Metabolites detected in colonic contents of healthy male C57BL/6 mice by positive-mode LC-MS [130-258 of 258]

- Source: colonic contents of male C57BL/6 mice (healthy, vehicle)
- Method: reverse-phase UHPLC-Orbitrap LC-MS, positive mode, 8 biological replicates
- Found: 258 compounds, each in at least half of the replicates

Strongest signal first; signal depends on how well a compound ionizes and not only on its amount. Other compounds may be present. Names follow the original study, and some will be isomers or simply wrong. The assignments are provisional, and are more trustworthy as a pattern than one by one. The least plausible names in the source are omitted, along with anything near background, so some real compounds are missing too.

- Gln-Thr
- Trp-Val
- Glu-Tyr
- Tyr-Gln
- Gln-Pro
- Tyr-Leu
- Biliverdin
- N2-Acetylornithine
- Asn-Thr
- Asparagine
- Lys-Pro
- N6-Methyladenosine
- Trp-Thr
- Arg-Leu
- Trp-Asp
- 1-Methylguanosine
- Gln-Phe
- Ile-Met
- Arg-Pro
- CAR 4:0;OH
- Leu-His
- Enterolactone
- Asp-Val
- 5'-Methylthioadenosine
- His-Val
- Phe-Ala
- Thiamine
- Ala-Gln
- Diaminopimelic acid
- Tyr-Trp
- Asn-Ile
- Gln-Gln
- Trp-Ile
- Glu-Trp
- Methionine sulfoxide
- 1-Methylguanine
- PE 16:0_16:1
- His-Glu
- Pro-Asn
- Tyr-Phe
- Kynurenine
- Deoxyadenosine
- Isovalerylcarnitine
- Asn-Gln
- Ala-Tyr
- Pyridoxal
- N-Acetylmethionine
- Creatinine
- His-Thr
- Asn-Pro
- Tyr-Met
- Trp-Phe
- Trp-Gly
- Ornithine
- Thr-Trp
- Cytidine
- His-Pro
- Lys-Phe
- Glu-Met
- Ser-Thr
- Thr-Thr
- Trp-Ser
- Muramic acid
- Gly-Arg
- Trp-Asn
- Phosphocholine
- Deoxycytidine
- Ser-Pro
- Gly-Gln
- Glutarylcarnitine
- Ser-His
- 2-Aminobutyric acid
- Met-Ser
- Pseudouridine
- Met-Met
- Gly-Pro
- Tyr-Asn
- Asp-Trp
- Val-Arg
- 2-Aminoadipic acid
- Biotin
- Gln-Met
- Trp-Tyr
- Ala-Arg
- MG 18:2
- Hyp-Gly
- Cystine
- Arg-Tyr
- Arg-His
- N1-Acetylspermidine
- His-His
- Thr-His
- N-Acetylarginine
- Cyclo(Leu-Pro)
- Indole-3-carboxaldehyde
- N-Acetyltryptophan
- CAR 8:0
- Arg-Asp
- Daidzein
- 4-Aminobenzoic acid
- beta-Sitosterol
- Trp-Leu
- Soyasaponin I
- Pyridoxine
- N-Acetylalanine
- Indole-3-acetic acid
- 4-Guanidinobutanoic acid
- His-Phe
- Lys-Gln
- Arg-Phe
- Tyr-His
- His-Met
- N-Acetylputrescine
- Genistein
- Asn-His
- Trehalose
- Phenylpropionylglycine
- Met-His
- His-Gln
- N-Acetylcadaverine
- Anthranilic acid
- N6,N6,N6-Trimethyllysine
- Sucrose
- Cyclo(Pro-Val)
- N1-Methyl-4-pyridone-3-carboxamide
- Histamine
- Arg-Ala
- Cadaverine
- 1-Methylnicotinamide